# Brain metabolites across Coxsackievirus A6 infection in ICR mice, positive-ion LC-MS

ICR mice were infected with Coxsackievirus A6, an enterovirus responsible for hand, foot and mouth disease. Whole brains were collected 3 and 5 days after infection, and uninfected brains served as controls. All samples were profiled by untargeted positive-mode LC-MS.

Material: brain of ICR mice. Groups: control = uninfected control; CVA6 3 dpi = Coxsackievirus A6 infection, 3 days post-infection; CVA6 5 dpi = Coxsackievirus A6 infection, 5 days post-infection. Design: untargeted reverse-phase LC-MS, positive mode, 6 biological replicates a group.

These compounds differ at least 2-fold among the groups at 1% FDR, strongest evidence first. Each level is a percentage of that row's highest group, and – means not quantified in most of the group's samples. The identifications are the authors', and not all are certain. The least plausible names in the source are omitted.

CAR 4:0: control = 5, CVA6 3 dpi = 100, CVA6 5 dpi = 37; Methionine: control = 100, CVA6 3 dpi = 37, CVA6 5 dpi = 31; Tyrosine: control = 100, CVA6 3 dpi = 60, CVA6 5 dpi = 39; 1-Methylnicotinamide: control = 19, CVA6 3 dpi = 100, CVA6 5 dpi = 36; Glycerophosphocholine: control = 47, CVA6 3 dpi = 23, CVA6 5 dpi = 100; 1-Methylhistamine: control = 100, CVA6 3 dpi = 35, CVA6 5 dpi = 42; Methionine sulfoxide: control = 100, CVA6 3 dpi = 59, CVA6 5 dpi = 42; CAR 16:0: control = 90, CVA6 3 dpi = 40, CVA6 5 dpi = 100; Guanosine: control = 100, CVA6 3 dpi = 66, CVA6 5 dpi = 40.

Methionine, methionine sulfoxide, tyrosine, 1-methylhistamine and guanosine are all highest in uninfected brain and fall after infection. Butyrylcarnitine (CAR 4:0) and 1-methylnicotinamide peak 3 days after infection.